# Polar metabolites detected by GC-MS in fibrous roots of Panax notoginseng

Panax notoginseng is a medicinal ginseng relative whose roots accumulate triterpenoid saponins called ginsenosides. Two-year-old plants were grown in pine-forest soil in a greenhouse at five planting densities, from 8 cm to 30 cm spacing, and their fibrous roots were harvested. Polar metabolites were extracted, derivatized by methoximation and silylation, and identified by gas chromatography–mass spectrometry with electron-impact ionization. This list combines identifications from all densities and gives no amounts.

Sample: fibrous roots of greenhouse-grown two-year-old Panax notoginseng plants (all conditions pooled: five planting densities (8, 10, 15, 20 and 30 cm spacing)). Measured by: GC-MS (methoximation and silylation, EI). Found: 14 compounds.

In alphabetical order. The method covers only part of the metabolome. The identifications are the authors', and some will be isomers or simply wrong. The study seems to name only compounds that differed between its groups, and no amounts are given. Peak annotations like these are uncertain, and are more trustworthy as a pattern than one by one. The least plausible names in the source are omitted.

- 1-Kestose
- Arabinose
- Dehydroascorbic acid
- Fructose
- Galactinol
- Galactose
- Glucose
- Glycerol
- Hexose
- Inositol
- Lactic acid
- Maltose
- Oxalic acid
- Sucrose

Most identified compounds are sugars or sugar derivatives: free monosaccharides, the disaccharides sucrose and maltose, the fructan trisaccharide 1-kestose, and galactinol, which donates galactose for raffinose-family oligosaccharide synthesis. Dehydroascorbic acid, the oxidized form of ascorbate, and oxalic acid, a common plant organic acid, are also reported. Ginsenosides are too large and polar to be seen by this GC-MS method, so they are not detected here.